Intracellular glutamic acid in Prochlorococcus strain MIT0801 versus MIT9301 under the same light

Prochlorococcus is a marine picocyanobacterium whose ecotypes are adapted to different light levels and depths. Axenic cultures of the low-light-adapted LLI strain MIT0801 and the high-light-adapted HLII strain MIT9301 were grown in nutrient-replete seawater medium at the same low light of 10 µmol photons/m2/s. Cells were collected on filters in exponential growth, and a targeted panel of metabolites was quantified per cell by LC-MS/MS in negative ion mode.

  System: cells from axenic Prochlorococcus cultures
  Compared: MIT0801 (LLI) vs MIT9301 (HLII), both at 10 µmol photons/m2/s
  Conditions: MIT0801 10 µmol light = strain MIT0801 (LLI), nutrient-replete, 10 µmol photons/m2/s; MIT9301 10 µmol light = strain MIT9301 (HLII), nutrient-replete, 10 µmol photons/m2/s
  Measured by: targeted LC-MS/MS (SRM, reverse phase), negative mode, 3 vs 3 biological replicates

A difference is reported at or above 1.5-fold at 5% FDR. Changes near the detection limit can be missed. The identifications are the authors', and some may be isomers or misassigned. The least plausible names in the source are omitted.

Of 1 compounds compared, 1 was higher and none lower in “MIT0801 10 µmol light” than in “MIT9301 10 µmol light”.

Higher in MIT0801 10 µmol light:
Compound,Fold,Consistent replicates,q
Glutamic acid,2.4-fold,3/3,0.003

Glutamic acid, the central nitrogen carrier of the GS-GOGAT pathway, is more abundant per cell in MIT0801 than in MIT9301. Only this one metabolite could be compared in this mode, so the page says nothing about the wider metabolome.